Metabolites detected in developing rice grains (japonica cv. Nongken 58) at 7 days after flowering, negative-ion LC-MS

Grains of the japonica rice cultivar Nongken 58 were sampled from a field planting one week after flowering, at the start of reserve accumulation. They were snap-frozen, lyophilised and ground. A methanol extract was profiled by reverse-phase UHPLC-QTOF mass spectrometry in negative ionisation mode, with annotation against spectral libraries and published rice metabolite data.

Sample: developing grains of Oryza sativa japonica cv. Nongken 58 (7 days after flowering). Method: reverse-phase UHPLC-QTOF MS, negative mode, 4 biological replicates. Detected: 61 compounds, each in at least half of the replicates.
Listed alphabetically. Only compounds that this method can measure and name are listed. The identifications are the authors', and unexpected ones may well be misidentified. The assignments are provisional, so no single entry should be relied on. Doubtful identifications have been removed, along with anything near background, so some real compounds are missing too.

1-O-Feruloylglucose
1-O-Sinapoyl-beta-D-glucose
13-HODE or 9-HODE
3'-AMP
3-O-Feruloylquinic acid
4-Hydroxycinnamic acid
9-HOTrE
9-HOTrE (tentative)
Apigenin 6,8-di-C-arabinoside
Apigenin C-pentoside
Apigenin C-pentosyl-O-feruloylhexoside
Aspartic acid
Azelaic acid
Chrysoeriol 6-C-arabinoside-8-C-arabinoside
Chrysoeriol C-glucoside
Citric acid
Ferulic acid
Gentisic acid
Gluconic acid
Glucose 6-phosphate
Glutamine
Glycerol 2-phosphate
Indole-3-carboxaldehyde
Isocitric acid
Isoorientin 2''-O-glucoside
Isoorientin C-hexoside C-hexoside
Isoscoparin 2''-(6-(E)-feruloylglucoside)
Isoscoparin 2''-O-glucoside
Isovitexin
Kynurenic acid
Linolenic acid
LPA 16:0
LPE 16:0
LPE 18:2
Luteolin 6-C-(2''-O-glucosyl)arabinoside
Luteolin 7-glucoside
Malic acid
N-Acetylglutamic acid
Oleic acid
Palmitic acid
Phenylalanine
Protocatechuic acid O-hexoside
Quinic acid
Salicylic acid 2-O-glucoside
Schaftoside
Sinapic acid
Succinic acid
Sucrose
Swertisin
Tricin 4'-O-(erythro-beta-guaiacylglyceryl) ether
Tricin 4'-O-(erythro-beta-guaiacylglyceryl) ether 7''-O-glucoside
Tricin 4'-O-(erythro-beta-guaiacylglyceryl) ether 7-O-glucoside
Tricin 4'-O-(erythro-beta-guaiacylglyceryl) ether 9''-O-glucoside
Tricin 4'-O-(threo-beta-guaiacylglyceryl) ether
Tricin 4'-O-(threo-beta-guaiacylglyceryl) ether 7-O-glucoside
Tricin 7-neohesperidoside
Tricin 7-O-(6''-sinapoyl)glucoside
Tricin O-glucoside O-guaiacylglyceryl ether
Tyrosine
Uridine
Xylose

The detected compounds span primary metabolism, including malate, citrate, isocitrate, aspartate, glutamine and glucose 6-phosphate. Phenylpropanoid products typical of grasses are also present, among them ferulic and sinapic acid conjugates, C-glycosyl flavones and tricin flavonolignans. Oxidised fatty acids such as HODE and HOTrE, and lysophospholipids, also appear.